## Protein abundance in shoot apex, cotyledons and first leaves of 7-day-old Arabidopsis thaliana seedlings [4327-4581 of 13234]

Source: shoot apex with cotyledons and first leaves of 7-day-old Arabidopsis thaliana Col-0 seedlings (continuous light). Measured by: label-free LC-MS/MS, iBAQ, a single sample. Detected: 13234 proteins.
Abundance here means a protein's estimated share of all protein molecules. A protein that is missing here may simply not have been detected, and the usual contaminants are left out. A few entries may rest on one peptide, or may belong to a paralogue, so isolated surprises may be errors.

rank,symbol,protein_id,protein,amount (ppm)
4327,CSN4,Q8L5U0,COP9 signalosome complex subunit 4,15
4328,TIF4A-3,Q9CAI7,Eukaryotic initiation factor 4A-3,15
4329,VCL1,Q93VQ0,Protein VACUOLELESS1,15
4330,At5g14720,AT5G14720,Uncharacterized protein At5g14720,15
4331,At2g47250,O22899,Probable pre-mRNA-splicing factor ATP-dependent RNA helicase DEAH3,15
4332,RPL35D,Q9LZ41,Large ribosomal subunit protein uL29w,15
4333,KUA1,Q9LVS0,Transcription factor KUA1,15
4334,At2g18940,O64624,"Pentatricopeptide repeat-containing protein At2g18940, chloroplastic",15
4335,DGAT2,Q9ASU1,Diacylglycerol O-acyltransferase 2,15
4336,KINB2,Q9SCY5,SNF1-related protein kinase regulatory subunit beta-2,15
4337,At3g13410,AT3G13410,2-C-methyl-D-erythritol 4-phosphate cytidylyltransferase,15
4338,S-RBP11,Q9FFZ6,"Small RNA-binding protein 11, chloroplastic",15
4339,CML50,Q9FYE4,Probable calcium-binding protein CML50,15
4340,TOM2AH2,Q93XY5,Tetraspanin-18,15
4341,ISA2,Q8L735,"Isoamylase 2, chloroplastic",15
4342,CIPK8,Q9STV4,CBL-interacting serine/threonine-protein kinase 8,15
4343,CALS10,Q9SJM0,Callose synthase 10,15
4344,CAR8,O49303,Protein C2-DOMAIN ABA-RELATED 8,15
4345,At1g71750,AT1G71750,Hypoxanthine phosphoribosyltransferase,15
4346,AHL15,Q9M2S3,AT-hook motif nuclear-localized protein 15,15
4347,LSM5,Q9FKB0,Sm-like protein LSM5,15
4348,SCAMP3,Q9M5P2,Secretory carrier-associated membrane protein 3,15
4349,AT2G40316,AT2G40316,,15
4350,DIR13,Q9T017,Dirigent protein 13,15
4351,RPS16-2,Q9LTS6,Small ribosomal subunit protein bS16m/bS16c,15
4352,At2g20330,AT2G20330,At2g20330/F11A3.12,15
4353,LAP3,Q8RX72,"Leucine aminopeptidase 3, chloroplastic",15
4354,At4g17540,AT4G17540,Uncharacterized protein,15
4355,HEMA2,P49294,"Glutamyl-tRNA reductase 2, chloroplastic",15
4356,RPL21M,Q8L9A0,Large ribosomal subunit protein bL21m,15
4357,At1g36320,AT1G36320,Uncharacterized protein,15
4358,RRA3,Q9LN62,Arabinosyltransferase RRA3,15
4359,FMOGS-OX1,Q9SS04,Flavin-containing monooxygenase FMO GS-OX1,15
4360,At4g28025,AT4G28025,Uncharacterized protein At4g28025,15
4361,UGT76E11,Q9SNB1,UDP-glycosyltransferase 76E11,15
4362,At4g22360,AT4G22360,SWIB complex BAF60b domain-containing protein,15
4363,At5g09390,AT5G09390,OCRE domain-containing protein,15
4364,PRN2,Q9ZW82,Pirin-like protein 2,15
4365,UEV1A,Q93YP0,Ubiquitin-conjugating enzyme E2 variant 1A,15
4366,AE7,Q9C9G6,Protein AE7,15
4367,At5g48370,AT5G48370,HotDog ACOT-type domain-containing protein,15
4368,At5g48440,AT5G48440,FAD-dependent oxidoreductase domain-containing protein 1,15
4369,At3g12370,AT3G12370,Large ribosomal subunit protein uL10c,15
4370,At5g59730,AT5G59730,Exocyst subunit Exo70 family protein,15
4371,At5g03905,Q8LCY2,"Iron-sulfur assembly protein IscA-like 2, mitochondrial",15
4372,At1g53120,AT1G53120,RNA-binding S4 domain-containing protein,15
4373,RD29A,Q06738,Low-temperature-induced 78 kDa protein,15
4374,SRP9,Q9SMU7,Signal recognition particle 9 kDa protein,15
4375,NSP3,O04318,Thiohydroximate-O-sulfate sulfur/sulfate-lyase (nitrile-forming) NSP3,15
4376,At1g64760,Q6NKW9,"Glucan endo-1,3-beta-glucosidase 8",15
4377,LUH,O48847,Transcriptional corepressor LEUNIG_HOMOLOG,15
4378,At1g27385,AT1G27385,Uncharacterized protein At1g27385,15
4379,TPS1,Q9SYM4,"Alpha,alpha-trehalose-phosphate synthase [UDP-forming] 1",15
4380,At2g23940,AT2G23940,Transmembrane protein,15
4381,At1g01630,AT1G01630,Putative polyphosphoinositide binding protein,15
4382,GFA2,Q8GWW8,"Chaperone protein dnaJ GFA2, mitochondrial",15
4383,At2g29320,Q9ZW15,Tropinone reductase homolog At2g29320,15
4384,HMGA,Q43386,HMG-Y-related protein A,15
4385,BUB3.1,Q9LJN8,Mitotic checkpoint protein BUB3.1,15
4386,NFD5,Q8LEZ4,Small ribosomal subunit protein mS77 (rPPR2),15
4387,FREE1,Q9ASS2,Protein FREE1,15
4388,AKR4C8,O80944,Aldo-keto reductase family 4 member C8,15
4389,IJ,Q9LDY9,"Protein Iojap, chloroplastic",15
4390,CYP76C1,O64636,Cytochrome P450 76C1,15
4391,HISN5B,O23346,"Imidazoleglycerol-phosphate dehydratase 2, chloroplastic",15
4392,B'GAMMA,Q8RW96,Serine/threonine protein phosphatase 2A 59 kDa regulatory subunit B' gamma isoform,15
4393,CCB2,Q9FJ81,"Protein COFACTOR ASSEMBLY OF COMPLEX C SUBUNIT B CCB2, chloroplastic",15
4394,PDS5C,Q8GUP3,Sister chromatid cohesion protein PDS5 homolog C,15
4395,LPPG,Q6NLA5,Lipid phosphate phosphatase gamma,15
4396,RH51,Q9LIH9,DEAD-box ATP-dependent RNA helicase 51,15
4397,UGT84A4,O23402,UDP-glycosyltransferase 84A4,15
4398,UKL1,Q9FKS0,"Uridine/cytidine kinase UKL1, chloroplastic",15
4399,AT5G06260,AT5G06260,,15
4400,MTERF8,Q9FK23,"Transcription termination factor MTERF8, chloroplastic",15
4401,At5g26110,AT5G26110,non-specific serine/threonine protein kinase,15
4402,At3g21215,AT3G21215,RRM domain-containing protein,14
4403,AT3G57000,AT3G57000,,14
4404,At3g05180,Q9MAA1,GDSL esterase/lipase At3g05180,14
4405,At5g14450,Q9LY84,GDSL esterase/lipase At5g14450,14
4406,CBSDUFCH2,Q84R21,"DUF21 domain-containing protein At1g55930, chloroplastic",14
4407,AGD12,Q9FVJ3,ADP-ribosylation factor GTPase-activating protein AGD12,14
4408,HSP90-1,P27323,Heat shock protein 90-1,14
4409,AT3G13740,AT3G13740,,14
4410,At2g06010,AT2G06010,AT2G06010 protein,14
4411,At1g68680,AT1G68680,At1g68680,14
4412,PIRL4,Q9SVW8,Plant intracellular Ras-group-related LRR protein 4,14
4413,At1g14010,Q8GYG1,Transmembrane emp24 domain-containing protein p24delta7,14
4414,GH3.17,Q9FZ87,Indole-3-acetic acid-amido synthetase GH3.17,14
4415,At2g20050/At2g20040,Q9SL76,Protein phosphatase 2C and cyclic nucleotide-binding/kinase domain-containing protein,14
4416,At2g37540,AT2G37540,NAD(P)-binding Rossmann-fold superfamily protein,14
4417,At4g18905,AT4G18905,Transducin/WD40 repeat-like superfamily protein,14
4418,At5g18200,Q9FK51,ADP-glucose phosphorylase,14
4419,At3g27230,AT3G27230,At3g27230,14
4420,At2g34300,Q0WT31,Probable methyltransferase PMT25,14
4421,At1g66080,AT1G66080,Uncharacterized protein,14
4422,DIR14,Q9T019,Dirigent protein 14,14
4423,GTL1,Q9C882,Trihelix transcription factor GTL1,14
4424,XPT,Q9LF61,"Xylulose 5-phosphate/phosphate translocator, chloroplastic",14
4425,At3g19800,Q9C5M1,"Large ribosomal RNA subunit accumulation protein YCED homolog 2, chloroplastic",14
4426,MED4,Q9LZ00,Mediator of RNA polymerase II transcription subunit 4,14
4427,At3g09350,AT3G09350,Fes1A,14
4428,At2g17033,Q8GWA9,Pentatricopeptide repeat-containing protein At2g17033,14
4429,CRR42,F4K6X0,"Protein CHLORORESPIRATORY REDUCTION 42, chloroplastic",14
4430,RRP41L,A2RVK7,Exosome complex component RRP41-like,14
4431,CSU1,Q9SY88,E3 ubiquitin-protein ligase CSU1,14
4432,ARD4,Q8H185,Acireductone dioxygenase 4,14
4433,AT3G52660,AT3G52660,,14
4434,At3g24570,AT3G24570,Peroxisomal membrane 22 kDa (Mpv17/PMP22) family protein,14
4435,PER71,Q43387,Peroxidase 71,14
4436,At3g25545,AT3G25545,AT3g25550/MWL2_17,14
4437,AT5G42090,AT5G42090,,14
4438,At2g25355,AT2G25355,Ribosomal RNA-processing protein 40,14
4439,COQ3,O49354,"Ubiquinone biosynthesis O-methyltransferase, mitochondrial",14
4440,TFCE,Q8GRL7,Tubulin-folding cofactor E,14
4441,OCP3,Q8H0V5,Protein OVEREXPRESSOR OF CATIONIC PEROXIDASE 3,14
4442,At4g22285,AT4G22285,Ubiquitin C-terminal hydrolases superfamily protein,14
4443,GPT1,Q9M5A9,"Glucose-6-phosphate/phosphate translocator 1, chloroplastic",14
4444,At2g32640,AT2G32640,Uncharacterized protein At2g32640,14
4445,ACX1.2,Q9ZQP2,Putative peroxisomal acyl-coenzyme A oxidase 1.2,14
4446,At5g56420,Q9FM89,F-box/FBD/LRR-repeat protein At5g56420,14
4447,At2g30930,AT2G30930,Expressed protein,14
4448,NAA20,Q8LGI8,N-terminal acetyltransferase B complex catalytic subunit NAA20,14
4449,At4g31490,Q9SV20,Coatomer subunit beta-2,14
4450,RRP5,F4J8K6,rRNA biogenesis protein RRP5,14
4451,MOCS3,Q9ZNW0,Adenylyltransferase and sulfurtransferase MOCS3,14
4452,PVA42,Q8VYN2,Vesicle-associated protein 4-2,14
4453,At3g61490,AT3G61490,Pectin lyase-like superfamily protein,14
4454,AT1G34220,AT1G34220,,14
4455,MCM2,Q9LPD9,DNA replication licensing factor MCM2,14
4456,At4g10050,AT4G10050,Protein phosphatase methylesterase 1,14
4457,At1g09920,AT1G09920,TRAF-type domain-containing protein,14
4458,At3g21400,AT3G21400,"Dynein beta chain, ciliary protein",14
4459,AT3G51610,AT3G51610,,14
4460,At3g02650,P0C896,Small ribosomal subunit protein mS80 (rPPR6),14
4461,4CLL5,Q84P21,Peroxisomal OPC-8:0-CoA ligase 1,14
4462,At4g32285,Q8S9J8,Probable clathrin assembly protein At4g32285,14
4463,CHMP1B,Q9SSM4,ESCRT-related protein CHMP1B,14
4464,At2g01600,Q8LBH2,Putative clathrin assembly protein At2g01600,14
4465,COG7,Q9FGN0,Conserved oligomeric Golgi complex subunit 7,14
4466,At5g11500,AT5G11500,NFACT RNA-binding domain-containing protein,14
4467,At5g40080,AT5G40080,Uncharacterized protein,14
4468,WIT1,Q8L7E5,WPP domain-interacting tail-anchored protein 1,14
4469,At3g12010,AT3G12010,C18orf8,14
4470,At1g73170,AT1G73170,P-loop containing nucleoside triphosphate hydrolases superfamily protein,14
4471,At4g32940,Q39119,Vacuolar-processing enzyme gamma-isozyme,14
4472,At4g08240,AT4G08240,At4g08240,14
4473,At4g26480,Q0WLR1,KH domain-containing protein At4g26480,14
4474,EX2,Q94AT5,"Protein EXECUTER 2, chloroplastic",14
4475,NAA25,F4KEY9,N-terminal acetyltransferase B complex auxiliary subunit NAA25,14
4476,At5g06830,Q9FG23,CDK5RAP3 protein homolog,14
4477,ARASP,O80885,"Membrane metalloprotease ARASP, chloroplastic",14
4478,WLIN2A,O04193,LIM domain-containing protein WLIM2a,14
4479,LARP1C,Q94K80,La-related protein 1C,14
4480,At4g31140,Q9M088,"Glucan endo-1,3-beta-glucosidase 5",14
4481,YLMG1-1,Q9SRS3,"YlmG homolog protein 1-1, chloroplastic",14
4482,PRMT12,O82210,Probable protein arginine N-methyltransferase 1.2,14
4483,At3g63000,Q9LYC2,NPL4-like protein 1,14
4484,At3g53650,Q9LFF6,Histone H2B.8,14
4485,GAUT7,Q9ZVI7,Probable galacturonosyltransferase 7,14
4486,At5g14600,AT5G14600,tRNA (adenine(58)-N(1))-methyltransferase,14
4487,AT2G45730,AT2G45730,,14
4488,BHP,Q93Z30,Serine/threonine-protein kinase 12,14
4489,SDH2-2,Q8LB02,"Succinate dehydrogenase [ubiquinone] iron-sulfur subunit 2, mitochondrial",14
4490,At1g07990,AT1G07990,Uncharacterized protein At1g07990,14
4491,AMC1,Q7XJE6,Metacaspase-1,14
4492,ZHD4,Q9M9S0,Zinc-finger homeodomain protein 4,14
4493,LSG1-2,Q9SJF1,GTPase LSG1-2,14
4494,At2g26340,AT2G26340,Expressed protein,14
4495,PEX11C,Q9LQ73,Peroxisomal membrane protein 11C,14
4496,At3g09250,AT3G09250,Nuclear transport factor 2 (NTF2) family protein,14
4497,TIM10,Q9ZW33,Mitochondrial import inner membrane translocase subunit TIM10,14
4498,SAP1,Q6NNI8,Zinc finger A20 and AN1 domain-containing stress-associated protein 1,14
4499,THO3,Q9FKT5,THO complex subunit 3,14
4500,RAP,Q8VZE7,"RAP domain-containing protein, chloroplastic",14
4501,At1g06440,AT1G06440,(thale cress) hypothetical protein,14
4502,SKS1,Q8VXX5,Monocopper oxidase-like protein SKS1,14
4503,VHA-G2,O82629,V-type proton ATPase subunit G2,14
4504,emb1129,AT1G49400,,14
4505,RBL9,Q9FFX0,"RHOMBOID-like protein 9, chloroplastic",14
4506,At4g39510,AT4G39510,(thale cress) hypothetical protein,14
4507,VAC14,Q9ZU97,Protein VAC14 homolog,14
4508,URM1-1,A0MDQ1,Ubiquitin-related modifier 1 homolog 1,14
4509,PIN3,Q9S7Z8,Auxin efflux carrier component 3,14
4510,COG4,Q8L838,Conserved oligomeric Golgi complex subunit 4,14
4511,NUDT16,Q9LHK1,"Nudix hydrolase 16, mitochondrial",14
4512,GT-2,Q39117,Trihelix transcription factor GT-2,14
4513,CXE18,Q9LT10,Probable carboxylesterase 18,14
4514,BCHC2,F4IG73,BEACH domain-containing protein C2,14
4515,DGK7,F4JQ95,Diacylglycerol kinase 7,14
4516,At2g29300,Q42182,Tropinone reductase homolog At2g29300,14
4517,ASIL1,Q9SYG2,Trihelix transcription factor ASIL1,14
4518,At5g64160,AT5G64160,(thale cress) hypothetical protein,14
4519,At3g25640,AT3G25640,Protein MIZU-KUSSEI 1,14
4520,CYP21-1,O49605,Peptidyl-prolyl cis-trans isomerase CYP21-1,14
4521,AP5M,Q8W0Z6,AP-5 complex subunit mu,14
4522,PYRR,Q9STY4,"Riboflavin biosynthesis protein PYRR, chloroplastic",14
4523,At2g37230,Q9ZUU3,Large ribosomal subunit protein mL102 (rPPR5),14
4524,MTV1,Q9C5H4,Protein MODIFIED TRANSPORT TO THE VACUOLE 1,14
4525,ERF1-1,Q39097,Eukaryotic peptide chain release factor subunit 1-1,14
4526,GSNAP,Q9SPE5,Gamma-soluble NSF attachment protein,14
4527,GAUT4,Q93ZX7,Probable galacturonosyltransferase 4,14
4528,PATL5,Q9M0R2,Patellin-5,14
4529,TAAC,Q9M024,"Thylakoid ADP,ATP carrier protein, chloroplastic",14
4530,ANN4,Q9ZVJ6,Annexin D4,14
4531,PSB27-2,Q9ZVZ9,"Photosystem II D1 precursor processing protein PSB27-H2, chloroplastic",13
4532,AT5G63040,AT5G63040,,13
4533,ATRPAC42,AT1G60850,,13
4534,At4g27720,AT4G27720,Molybdate-anion transporter,13
4535,BIM2,Q9CAA4,Transcription factor BIM2,13
4536,At1g63010,Q2V4F9,SPX domain-containing membrane protein At1g63010,13
4537,SRF7,Q9LUL4,Protein STRUBBELIG-RECEPTOR FAMILY 7,13
4538,MNS1,Q9C512,"Mannosyl-oligosaccharide 1,2-alpha-mannosidase MNS1",13
4539,At1g28540,AT1G28540,(thale cress) hypothetical protein,13
4540,ELP4,Q9C778,Elongator complex protein 4,13
4541,LHB1B1,AT2G34430,,13
4542,CBP20,Q9XFD1,Nuclear cap-binding protein subunit 2,13
4543,TTM3,Q9SIY3,Triphosphate tunnel metalloenzyme 3,13
4544,SOG1,Q6NQK2,SUPPRESSOR OF GAMMA RESPONSE 1,13
4545,AT1G27540,AT1G27540,,13
4546,At5g07900,AT5G07900,(thale cress) hypothetical protein,13
4547,At4g36840,AT4G36840,Uncharacterized protein At4g36840,13
4548,CRL,Q9FI46,"Chromophore lyase CRL, chloroplastic",13
4549,GC5,Q0WVL7,Golgin candidate 5,13
4550,IMP4,AT1G63780,,13
4551,ChiC,O81862,Class V chitinase,13
4552,At5g56900,Q84WU9,Zinc finger CCCH domain-containing protein 64,13
4553,At5g13360,AT5G13360,Auxin-responsive GH3 family protein,13
4554,PMAT1,Q940Z5,Phenolic glucoside malonyltransferase 1,13
4555,FATA,Q42561,"Oleoyl-acyl carrier protein thioesterase 1, chloroplastic",13
4556,SWA1,O82266,Protein SLOW WALKER 1,13
4557,At3g07180,AT3G07180,GPI transamidase component PIG-S-like protein,13
4558,At4g10110,AT4G10110,At4g10100,13
4559,DIR1,Q8W453,Putative lipid-transfer protein DIR1,13
4560,MSL1,Q8VZL4,"Mechanosensitive ion channel protein 1, mitochondrial",13
4561,VIP1,Q9MA75,Transcription factor VIP1,13
4562,RABA1D,Q9SN35,Ras-related protein RABA1d,13
4563,MBS2,Q9FFD8,Protein METHYLENE BLUE SENSITIVITY 2,13
4564,At3g15410,AT3G15410,Leucine-rich repeat (LRR) family protein,13
4565,LARP6A,Q94A38,La-related protein 6A,13
4566,At5g65685,AT5G65685,starch synthase,13
4567,NDT2,Q8RWA5,"Nicotinamide adenine dinucleotide transporter 2, mitochondrial",13
4568,NUDT2,Q94B74,Nudix hydrolase 2,13
4569,At1g20880,AT1G20880,RNA-binding (RRM/RBD/RNP motifs) family protein,13
4570,At5g11910,AT5G11910,Alpha/beta-Hydrolases superfamily protein,13
4571,CM1,P42738,"Chorismate mutase 1, chloroplastic",13
4572,PFK6,Q9M076,ATP-dependent 6-phosphofructokinase 6,13
4573,At5g16940,AT5G16940,Carbon-sulfur lyase,13
4574,IMP1B,Q84VZ6,Mitochondrial ATP-independent inner membrane protease subunit 2,13
4575,COAD,Q9ZPV8,Phosphopantetheine adenylyltransferase,13
4576,RABA5C,P28187,Ras-related protein RABA5c,13
4577,FLA4,Q9SNC3,Fasciclin-like arabinogalactan protein 4,13
4578,ALIS3,Q9SLK2,ALA-interacting subunit 3,13
4579,SRX,Q8GY89,"Sulfiredoxin, chloroplastic/mitochondrial",13
4580,DPMS1,Q9LM93,Dolichol-phosphate mannosyltransferase subunit 1,13
4581,At5g03660,AT5G03660,Uncharacterized protein,13